# HexCer 18:1;O3/16:0;O

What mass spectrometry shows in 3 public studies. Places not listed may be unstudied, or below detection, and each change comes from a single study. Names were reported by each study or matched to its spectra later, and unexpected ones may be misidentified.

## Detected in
  seed (Arabidopsis thaliana) [1 study]
  seedling (Arabidopsis thaliana) [1 study]
  seed (Chenopodium album) [1 study]
  seed (Chenopodium formosanum) [1 study]
  seed (Chenopodium quinoa) [1 study]